# Leaf polar metabolites of Arabidopsis thaliana Col-0 acclimated stepwise to 50 mM NaCl compared with no added salt

Arabidopsis thaliana Col-0 plants grown in soil were irrigated with nutrient solution whose NaCl content rose in 4-day steps from 10 to 25 to 50 mM. The plants were then held at 50 mM until harvest and compared with plants given no added salt. Rosette leaf polar metabolites were profiled by gas chromatography–mass spectrometry and normalized to fresh weight.

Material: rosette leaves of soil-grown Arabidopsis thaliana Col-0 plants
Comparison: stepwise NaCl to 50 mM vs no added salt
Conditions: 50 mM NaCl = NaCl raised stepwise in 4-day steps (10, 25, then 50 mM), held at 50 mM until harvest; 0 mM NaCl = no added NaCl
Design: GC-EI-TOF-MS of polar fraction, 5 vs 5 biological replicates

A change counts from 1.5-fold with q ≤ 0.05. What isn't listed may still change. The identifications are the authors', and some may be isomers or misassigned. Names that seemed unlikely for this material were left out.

Of 35 compounds compared, 8 were higher and 8 lower in “50 mM NaCl” than in “0 mM NaCl”.

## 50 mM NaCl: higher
Proline: 8.3-fold
Raffinose: 5.8-fold
Galactinol: 3.4-fold
Valine: 2.8-fold
Putrescine: 2.4-fold
Glycine: 2.4-fold
Threonine: 2.2-fold
Sucrose: 1.7-fold

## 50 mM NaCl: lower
Fumaric acid: 13-fold
Succinic acid: 3.6-fold
Phosphate: 2.9-fold
Citric acid: 2.6-fold
Malic acid: 2.3-fold
Fructose: 1.9-fold
cis-Aconitic acid: 1.9-fold
Threonic acid: 1.5-fold

Proline rises most strongly, together with raffinose and galactinol of the raffinose family oligosaccharide pathway and several amino acids including valine, glycine and threonine. The tricarboxylic acid cycle intermediates fumarate, succinate, citrate, malate and cis-aconitate are all lower, with fumarate falling most. Values are per fresh weight, so altered leaf water content under salt may contribute.